# Phospholipid and glycosphingolipid species in wild-type mouse heart by negative-mode normal-phase LC-MS

Hearts were taken from wild-type mice fed ordinary control chow for eight weeks. They served as the healthy reference in a study of Barth syndrome, a mitochondrial disorder caused by loss of the cardiolipin-remodelling enzyme tafazzin. Freeze-dried heart tissue was extracted with a methanol–water–chloroform liquid–liquid method, and the lipid phase was separated by lipid class using normal-phase chromatography with negative-ion mass spectrometry.

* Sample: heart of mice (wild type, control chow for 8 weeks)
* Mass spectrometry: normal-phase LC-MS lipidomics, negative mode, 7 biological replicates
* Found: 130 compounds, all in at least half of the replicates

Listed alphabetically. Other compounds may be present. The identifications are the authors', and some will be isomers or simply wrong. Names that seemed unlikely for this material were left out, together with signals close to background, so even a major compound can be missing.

| Compound | Seen in |
| --- | --- |
| BMP 32:2 | 7/7 |
| BMP 34:1 | 7/7 |
| BMP 34:2 | 7/7 |
| BMP 36:1 | 7/7 |
| BMP 36:2 | 7/7 |
| BMP 36:3 | 7/7 |
| BMP 36:4 | 7/7 |
| BMP 38:2 | 7/7 |
| BMP 38:3 | 7/7 |
| BMP 38:4 | 7/7 |
| BMP 38:5 | 7/7 |
| BMP 38:6 | 7/7 |
| BMP 40:6 | 7/7 |
| BMP 40:7 | 7/7 |
| BMP 40:8 | 7/7 |
| BMP 44:12 | 7/7 |
| GM3 d36:1 | 6/7 |
| GM3 d38:1 | 6/7 |
| GM3 d40:1 | 6/7 |
| GM3 d42:2 | 6/7 |
| LPA 16:0 | 7/7 |
| LPA 16:1 | 7/7 |
| LPA 18:0 | 7/7 |
| LPA 18:1 | 7/7 |
| LPA 18:2 | 7/7 |
| LPA 20:4 | 7/7 |
| LPA 22:6 | 7/7 |
| LPE 16:0 | 7/7 |
| LPE 16:1 | 7/7 |
| LPE 18:0 | 7/7 |
| LPE 18:1 | 7/7 |
| LPE 18:2 | 7/7 |
| LPE 20:4 | 7/7 |
| LPE 22:4 | 7/7 |
| LPE 22:5 | 7/7 |
| LPE 22:6 | 7/7 |
| LPE O-16:1 or LPE P-16:1 | 7/7 |
| LPE O-18:1 or LPE P-18:1 | 7/7 |
| LPE O-18:2 or LPE P-18:1 | 7/7 |
| LPG 16:0 | 7/7 |
| LPG 16:1 | 7/7 |
| LPG 18:1 | 7/7 |
| LPG 18:2 | 7/7 |
| LPG 20:4 | 7/7 |
| LPG 22:6 | 7/7 |
| LPI 18:0 | 7/7 |
| LPI 18:2 | 6/7 |
| LPI 20:4 | 7/7 |
| LPI 22:6 | 6/7 |
| PA 32:0 | 7/7 |
| PA 32:1 | 7/7 |
| PA 34:0 | 7/7 |
| PA 34:1 | 7/7 |
| PA 34:2 | 7/7 |
| PA 36:1 | 7/7 |
| PA 36:2 | 7/7 |
| PA 36:3 | 7/7 |
| PA 36:4 | 7/7 |
| PA 38:3 | 7/7 |
| PA 38:4 | 7/7 |
| PA 38:5 | 7/7 |
| PA 38:6 | 7/7 |
| PA 40:4 | 7/7 |
| PA 40:5 | 7/7 |
| PA 40:6 | 7/7 |
| PE 32:0 | 7/7 |
| PE 32:1 | 7/7 |
| PE 32:2 | 7/7 |
| PE 34:0 | 7/7 |
| PE 34:1 | 7/7 |
| PE 34:2 | 7/7 |
| PE 34:3 | 7/7 |
| PE 36:0 | 7/7 |
| PE 36:1 | 7/7 |
| PE 36:2 | 7/7 |
| PE 36:3 | 7/7 |
| PE 36:4 | 7/7 |
| PE 36:5 | 7/7 |
| PE 38:2 | 7/7 |
| PE 38:3 | 7/7 |
| PE 38:4 | 7/7 |
| PE 38:5 | 7/7 |
| PE 38:7 | 7/7 |
| PE 40:5 | 7/7 |
| PE 40:6 | 7/7 |
| PE 40:7 | 7/7 |
| PE 40:8 | 7/7 |
| PE 42:5 | 7/7 |
| PE 42:6 | 7/7 |
| PE 44:10 | 7/7 |
| PE 44:12 | 7/7 |
| PE O-34:1 or PE P-34:1 | 7/7 |
| PE O-34:2 or PE P-34:2 | 7/7 |
| PE O-36:1 or PE P-36:1 | 7/7 |
| PE O-36:2 or PE P-36:2 | 7/7 |
| PE O-36:3 or PE P-36:3 | 7/7 |
| PE O-36:4 or PE P-36:4 | 7/7 |
| PE O-36:5 or PE P-36:5 | 7/7 |
| PE O-36:6 or PE P-36:6 | 7/7 |
| PE O-38:4 or PE P-38:4 | 7/7 |
| PE O-38:5 or PE P-38:5 | 7/7 |
| PE O-38:6 or PE P-38:6 | 7/7 |
| PE O-38:7 or PE P-38:7 | 7/7 |
| PE O-40:4 or PE P-40:4 | 7/7 |
| PE O-40:5 or PE P-40:5 | 7/7 |
| PE O-40:6 or PE P-40:6 | 7/7 |
| PE O-40:7 or PE P-40:7 | 7/7 |
| PG 34:2 | 7/7 |
| PG 36:1 | 7/7 |
| PG 36:2 | 7/7 |
| PG 36:3 | 7/7 |
| PG 36:4 | 7/7 |
| PG 38:4 | 7/7 |
| PG 38:5 | 7/7 |
| PG 38:6 | 7/7 |
| PG 40:6 | 7/7 |
| PI 34:1 | 7/7 |
| PI 34:2 | 7/7 |
| PI 36:1 | 7/7 |
| PI 36:2 | 7/7 |
| PI 36:3 | 7/7 |
| PI 36:4 | 7/7 |
| PI 38:3 | 7/7 |
| PI 38:4 | 7/7 |
| PI 38:5 | 7/7 |
| PI 38:6 | 7/7 |
| PI 40:4 | 7/7 |
| PI 40:5 | 7/7 |
| PI 40:6 | 7/7 |
| S1P 18:1;O2 | 7/7 |

The species are mainly phosphatidylethanolamines, phosphatidylinositols, phosphatidylglycerols, phosphatidic acids and their lyso forms, along with bis(monoacylglycero)phosphates, GM3 gangliosides and sphingosine-1-phosphate. Many ethanolamine lipids carry highly unsaturated chains, including combinations consistent with 22:6, and a large set of ether or plasmalogen PE species is present. For the ether lipids, the O- and P- forms cannot be told apart by mass alone.